**Asp-Tyr**

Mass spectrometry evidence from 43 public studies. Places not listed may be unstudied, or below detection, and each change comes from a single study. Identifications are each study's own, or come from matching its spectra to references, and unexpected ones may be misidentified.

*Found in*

feces (Homo sapiens) | 5 studies
feces (Mus musculus) | 4 studies
saliva (Homo sapiens) | 2 studies
intestinal contents (Acrossocheilus fasciatus) | 1 study
body wall (Apostichopus japonicus) | 1 study
whole plant (Arabidopsis thaliana) | 1 study
fruiting body (Auricularia heimuer) | 1 study
antler tip mesenchyme (Cervus nippon) | 1 study
hindgut (Cyprinus carpio) | 1 study
hindgut (Cyprinus carpio with Aeromonas hydrophila) | 1 study
intestinal contents (Gallus gallus) | 1 study
cecal contents (Gallus gallus) | 1 study
liver (Gallus gallus) | 1 study
bronchoalveolar lavage fluid (Homo sapiens) | 1 study
HK-2 cells (Homo sapiens) | 1 study
AGS cells (Homo sapiens) | 1 study
blood serum (Homo sapiens) | 1 study
colorectum (Homo sapiens) | 1 study
cultured cells (Klebsiella pneumoniae) | 1 study
intestinal contents (Micropterus salmoides) | 1 study
cecal contents (Mus musculus) | 1 study
heart left ventricle (Mus musculus) | 1 study
hepatocellular carcinoma (Mus musculus) | 1 study
intestine (Mus musculus) | 1 study
subcutaneous adipose tissue (Mus musculus) | 1 study
gut contents (Mus musculus) | 1 study
longissimus dorsi muscle (Oryctolagus cuniculus) | 1 study
longissimus dorsi muscle (Ovis aries) | 1 study
flower (Piper sarmentosum) | 1 study
fruit (Piper sarmentosum) | 1 study
root (Piper sarmentosum) | 1 study
stem (Piper sarmentosum) | 1 study
intestinal contents (Siniperca chuatsi) | 1 study
cultured cells (Streptomyces coelicolor) | 1 study
mycelium (Verticillium dahliae) | 1 study

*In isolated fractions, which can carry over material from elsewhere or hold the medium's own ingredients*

cultured cells, culture medium (Akkermansia muciniphila) | 1 study
cell suspension culture, soluble fraction (Arabidopsis thaliana) | 1 study
cultured cells, culture medium (Enterococcus faecium) | 1 study
cultured cells, culture medium (Limosilactobacillus fermentum) | 1 study
cultured cells, culture medium (Pseudarthrobacter oxydans) | 1 study

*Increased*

DSS-induced colitis vs healthy, in feces of mice: 5.7× (n=9)
mild to moderate hepatic steatosis vs healthy liver, in liver of 90-week-old Rhode Island Red hens: 2.2× (n=7)